# PE O-18:0_18:1

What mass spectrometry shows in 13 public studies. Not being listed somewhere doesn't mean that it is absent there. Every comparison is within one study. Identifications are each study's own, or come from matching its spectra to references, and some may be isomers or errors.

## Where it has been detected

HCT116 cells (Homo sapiens): 1 study
HCCLM3 cells (Homo sapiens): 1 study
colorectal tumor (Homo sapiens): 1 study
blood plasma (Homo sapiens): 1 study
saliva (Homo sapiens): 1 study
breast cancer cell lines (Homo sapiens): 1 study
cancer-associated adipocytes (Mus musculus): 1 study
skin (Mus musculus): 1 study
colon (Mus musculus): 1 study
C2C12 cells (Mus musculus): 1 study
heart (Mus musculus): 1 study
liver (Sus scrofa): 1 study
blubber (Tursiops truncatus): 1 study